**Positive-mode LC-MS metabolites in the striatum of wild-type male Sprague Dawley rats**

Striatal tissue was taken from male wild-type Sprague Dawley rats that were littermates of Shank3 knockout animals, bred from heterozygous parents. These rats received no swimming intervention and were killed at about two months of age. Shank3 encodes a scaffold protein of the excitatory postsynaptic density, and its loss is used to model autism spectrum disorder. Metabolites were extracted with methanol, chloroform and water and measured by reverse-phase LC-MS in positive ion mode.

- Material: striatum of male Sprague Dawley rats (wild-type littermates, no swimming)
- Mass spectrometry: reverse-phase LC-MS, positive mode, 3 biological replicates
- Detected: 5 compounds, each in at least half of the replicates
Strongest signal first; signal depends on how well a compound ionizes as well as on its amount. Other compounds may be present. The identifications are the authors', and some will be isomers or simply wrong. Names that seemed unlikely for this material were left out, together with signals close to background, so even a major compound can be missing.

Nicotinamide; Phenylalanine; Leucine; GABA; Proline.

GABA accounts for a sizeable share of the signal, which fits a region made up mostly of GABAergic medium spiny neurons. The other annotated compounds are common amino acids and the NAD precursor nicotinamide. The list is far from a full inventory of the tissue.